== Gly-Val ==

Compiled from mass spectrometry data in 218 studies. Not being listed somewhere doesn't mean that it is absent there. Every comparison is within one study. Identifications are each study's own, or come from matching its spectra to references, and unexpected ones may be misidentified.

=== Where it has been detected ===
  feces (Mus musculus)  29 studies
  feces (Homo sapiens)  25 studies
  blood serum (Homo sapiens)  10 studies
  blood serum (Mus musculus)  9 studies
  liver (Mus musculus)  9 studies
  cecal contents (Mus musculus)  6 studies
  rumen fluid (Bos taurus)  5 studies
  colon contents (Mus musculus)  5 studies
  blood plasma (Mus musculus)  3 studies
  brain (Mus musculus)  3 studies
  cecal contents (Rattus norvegicus)  3 studies
  feces (Bos taurus)  2 studies
  cecal contents (Gallus gallus)  2 studies
  blood plasma (Homo sapiens)  2 studies
  intestinal contents (Larimichthys crocea)  2 studies
  gastrocnemius muscle (Mus musculus)  2 studies
  quadriceps muscle (Mus musculus)  2 studies
  feces (Rattus norvegicus)  2 studies
  cultured cells (Saccharomyces cerevisiae)  2 studies
  cultured cells (Acidithiobacillus ferrooxidans)  1 study
  intestinal contents (Acrossocheilus fasciatus)  1 study
  salivary gland (Aedes aegypti)  1 study
  cultured cells (Alexandrium pacificum)  1 study
  leaf (Amaranthus caudatus)  1 study
  seed (Amaranthus caudatus)  1 study
  leaf (Amaranthus cruentus)  1 study
  seed (Amaranthus cruentus)  1 study
  leaf (Amaranthus hypochondriacus)  1 study
  seed (Amaranthus hypochondriacus)  1 study
  jejunal contents (Anas platyrhynchos)  1 study
  feces (Andrias davidianus)  1 study
  whole body (Anopheles coluzzii with Plasmodium falciparum)  1 study
  body wall (Apostichopus japonicus)  1 study
  leaf (Arabidopsis thaliana with Botrytis cinerea)  1 study
  mycelium (Aspergillus fumigatus)  1 study
  polyp (Aurelia coerulea)  1 study
  polyp (Aurelia coerulea with Bacillus paramycoides)  1 study
  fruiting body (Auricularia heimuer)  1 study
  cultured cells (Bacillus siamensis)  1 study
  taproot (Beta vulgaris)  1 study
  whole organism (Bombyx mori)  1 study
  whole larva (Bombyx mori)  1 study
  jejunal contents (Bos taurus)  1 study
  rectal contents (Bos taurus)  1 study
  colostrum (Bos taurus)  1 study
  skeletal muscle (Capra hircus)  1 study
  rectal contents (Capra hircus)  1 study
  rumen fluid (Capra hircus)  1 study
  seed (Chenopodium quinoa)  1 study
  cultured cells (Chlorella)  1 study
  hindgut (Cyprinus carpio)  1 study
  hindgut (Cyprinus carpio with Aeromonas hydrophila)  1 study
  intestinal contents (Cyprinus carpio)  1 study
  mycelium (Cytospora chrysosperma)  1 study
  whole body (Drosophila melanogaster)  1 study
  head (Drosophila melanogaster)  1 study
  feces (Felis catus)  1 study
  mycelium (Fusarium oxysporum)  1 study
  cecum (Gallus gallus)  1 study
  jejunal contents (Gallus gallus)  1 study
  root (Glycine max)  1 study
  cultured cells (Hannaella zeae)  1 study
  cultured cells (Helicobacter pylori)  1 study
  HEK293 cells (Homo sapiens)  1 study
  bronchoalveolar lavage fluid (Homo sapiens)  1 study
  colostrum (Homo sapiens)  1 study
  colon (Homo sapiens)  1 study
  THLE-2 cells (Homo sapiens)  1 study
  saliva (Homo sapiens)  1 study
  left atrial appendage (Homo sapiens)  1 study
  nasal lavage fluid (Homo sapiens)  1 study
  Ramos cells (Homo sapiens)  1 study
  PC-3M cells (Homo sapiens)  1 study
  skin (Homo sapiens)  1 study
  patient-derived xenograft tumor (Homo sapiens with Mus musculus)  1 study
  breast tumor (Homo sapiens)  1 study
  meconium (Homo sapiens)  1 study
  leukocytes (Homo sapiens)  1 study
  oropharynx (Homo sapiens)  1 study
  MCF-7 cells (Homo sapiens)  1 study
  MDA-MB-231 cells (Homo sapiens)  1 study
  glioblastoma xenograft (Homo sapiens with Mus musculus)  1 study
  pancreas (Homo sapiens)  1 study
  Panc 10.05 cells (Homo sapiens)  1 study
  ISE6 cells (Ixodes scapularis)  1 study
  ISE6 cells (Ixodes scapularis with Anaplasma phagocytophilum)  1 study
  ISE6 cells (Ixodes scapularis with Borrelia burgdorferi)  1 study
  ISE6 cells (Ixodes scapularis with Rickettsia buchneri)  1 study
  cultured cells (Klebsiella pneumoniae)  1 study
  cultured cells (Komagataella phaffii)  1 study
  hemolymph (Macrobrachium rosenbergii)  1 study
  feces (Manis javanica with Manis pentadactyla)  1 study
  seed (Medicago truncatula)  1 study
  intestinal contents (Micropterus salmoides)  1 study
  hippocampus (Mus musculus)  1 study
  chondrocytes (Mus musculus)  1 study
  duodenal contents (Mus musculus)  1 study
  jejunal contents (Mus musculus)  1 study
  ileal contents (Mus musculus)  1 study
  femur (Mus musculus)  1 study
  feces (Mus musculus with Rhizopus microsporus)  1 study
  colon (Mus musculus)  1 study
  jejunum (Mus musculus)  1 study
  MSIE cells (Mus musculus)  1 study
  intestinal contents (Mus musculus)  1 study
  colorectal tumor (Mus musculus)  1 study
  subcutaneous adipose tissue (Mus musculus)  1 study
  colonic contents (Mus musculus)  1 study
  gut contents (Mus musculus)  1 study
  stomach (Mus musculus)  1 study
  NIH-3T3 cells (Mus musculus)  1 study
  skeletal muscle (Mus musculus)  1 study
  embryonic stem cells (Mus musculus)  1 study
  prostate (Mus musculus)  1 study
  placenta (Mus musculus)  1 study
  fetal serum (Mus musculus)  1 study
  embryonic fibroblasts (Mus musculus)  1 study
  striatum (Mus musculus)  1 study
  heart (Mus musculus)  1 study
  cultured cells (Nostoc sp.)  1 study
  liver (Oncorhynchus mykiss)  1 study
  grain (Oryza sativa)  1 study
  rumen fluid (Ovis aries)  1 study
  colonic contents (Ovis aries)  1 study
  feces (Ovis aries)  1 study
  mycelium (Penicillium italicum)  1 study
  cultured cells (Proteus mirabilis)  1 study
  blood serum (Rattus norvegicus)  1 study
  intestinal contents (Siniperca chuatsi)  1 study
  tuber (Solanum tuberosum)  1 study
  cultured cells (Streptomyces clavuligerus)  1 study
  blood serum (Sus scrofa)  1 study
  colon contents (Sus scrofa)  1 study
  longissimus dorsi muscle (Sus scrofa)  1 study
  feces (Sus scrofa)  1 study
  heart (Sus scrofa)  1 study
  pupa (Telenomus remus)  1 study
  leaf (Vitis vinifera)  1 study
  aerobic granular sludge (microbial community)  1 study
  compost (microbial community with Agaricus bisporus)  1 study
  fermented vegetable (microbial community with Brassica napus with Allium chrysanthum)  1 study
  hindgut (microbial community with Bombus terrestris)  1 study

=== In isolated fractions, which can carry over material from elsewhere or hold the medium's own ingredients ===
  cultured cells, culture medium (Bacillus sp. HC-1)  1 study
  cultured cells, culture medium (Bacillus subtilis)  1 study
  cultured cells, culture medium (Enterococcus faecalis)  1 study
  cultured cells, culture medium (Enterococcus faecium)  1 study
  cultured cells, culture medium (Gordonia sp. HAEJ-1)  1 study
  Caco-2 cells, culture medium (Homo sapiens)  1 study
  cultured cells, culture medium (Leucobacter sp. HA-1 with Bacillus sp. HC-1)  1 study
  cultured cells, culture medium (Leucobacter sp. HA-1 with Gordonia sp. HAEJ-1)  1 study
  cultured cells, culture medium (Morganella morganii)  1 study
  MSIE cells, culture medium (Mus musculus)  1 study
  cultured cells, culture medium (Proteus mirabilis)  1 study
  cultured cells, culture medium (Providencia stuartii)  1 study
  cultured cells, culture medium (Saccharomyces cerevisiae)  1 study
  cultured cells, culture medium (Saccharomyces cerevisiae with Weissella confusa)  1 study
  cultured cells, extracellular vesicles (Shewanella oneidensis)  1 study
  cultured cells, culture medium (Staphylococcus aureus)  1 study
  cultured cells, culture medium (Weissella confusa)  1 study

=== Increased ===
  high-fat diet vs control diet, both wild type — blood serum of 24-week-old FVB mice — 4.7-fold (n=6)
  high-fat diet vs control diet, both Hi-MYC — blood serum of 24-week-old FVB mice — 4.9-fold (n=6)
  LPS+OVA airway inflammation vs PBS control, females — caecal contents of juvenile BALB/c mice — 2-fold (n=5)
  Pkm2 knockout (4-hydroxytamoxifen-induced Cre-ER) vs wild type — immortalized mouse embryonic fibroblasts (Pkm2 floxed, Cre-ER) — 1.9-fold (n=4)
  royal jelly vs no supplement, both on ethanol diet — feces of male C57BL/6J mice — 2-fold (n=6)
  black rice varieties vs red rice varieties — mature unmilled grains of Asian rice (Oryza sativa) varieties — 1.8-fold (n=24)
  ErbB2 knock-in plus ERRα knockout vs wild type — hearts of 15-week-old male FVB mice — 1.9-fold (n=8)
  cultivar Emerald Tassels vs Coral Fountain — leaves of 2-month-old greenhouse-grown Amaranthus caudatus plants — 3.2-fold (n=3)
  cultivar Hopi Red Dye vs Golden Giant — leaves of 2-month-old greenhouse-grown Amaranthus cruentus plants — 1.7-fold (n=3)
  Hi-MYC vs wild type, both on control diet — dorsolateral prostate lobes of 24-week-old FVB mice — 4.3-fold (n=6)
  Hi-MYC vs wild type, both on high-fat diet — dorsolateral prostate lobes of 24-week-old FVB mice — 4.1-fold (n=6)
  clenbuterol (5 days) vs regular water, both 60 min after i.p. glucose — quadriceps muscle of adult male C57BL/6NTac mice — 1.6-fold (n=7)
  high sugar diet (7 days) vs control diet, both fasted — bodies (thorax and abdomen) of adult male Drosophila melanogaster (w1118CS) — 3.2-fold (n=5)
  high sugar diet (7 days) vs control diet, both refed with glucose — bodies (thorax and abdomen) of adult male Drosophila melanogaster (w1118CS) — 2.4-fold (n=5)

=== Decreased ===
  day 21 vs day 10 of experimental autoimmune myocarditis, vehicle-treated — blood plasma of male BALB/c mice with experimental autoimmune myocarditis — 1.9-fold (n=6)
  Envigo (hyperparasitemia-susceptible) vs Jackson (resistant) vendor mice — cecal content of 7-week-old female C57BL/6 mice — 1.6-fold (n=6)
  broth after Fusobacterium mortiferum growth vs uninoculated broth — brain heart infusion broth culture medium of Fusobacterium mortiferum ATCC 25557 — 2.3-fold (n=4)
  Sphingomonas paucimobilis-conditioned vs uninoculated LB medium — LB broth culture supernatant for Sphingomonas paucimobilis — 13-fold (n=3)
  cefoperazone in drinking water vs clean water — feces of mice — 3.1-fold (n=5)
  esca scorched vs chlorotic leaves — leaves of field-grown Vitis vinifera 'Malvasia Fina' vines — 2-fold (n=6)
  high-fat high-sucrose diet vs low-fat low-sucrose diet — liver of C57BL/6 mice — 1.5-fold (n=8)
  methylation-defective PKM2 (3RK) vs wild-type PKM2, both re-expressed in PKM2 knockout cells — human MCF-7 breast cancer cells — 1.7-fold (n=4)
  KMT9α siRNA knockdown vs control siRNA (72 h) — human PC-3M prostate cancer cells — 1.7-fold (n=6)
  acute wound edge day 7 vs unwounded skin — skin biopsies from the lower leg of older human adults — 3.1-fold (n=13)
  acute wound edge day 7 vs day 1 — skin biopsies from the lower leg of older human adults — 1.7-fold (n=13)
  chronic venous ulcer edge vs unwounded skin — skin biopsies from the lower leg of older human adults — 2.1-fold (n=9)
  120 d storage at 12 °C vs at harvest — taproots of greenhouse-grown sugarbeet (Beta vulgaris) plants — 1.6-fold (n=6)

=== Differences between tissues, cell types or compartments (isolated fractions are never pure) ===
  right-sided vs left-sided tubular adenocarcinoma — Homo sapiens colon — 1.9-fold higher (n=10)
  colonic vs duodenal contents, control mice — Mus musculus — 3.4-fold lower (n=6)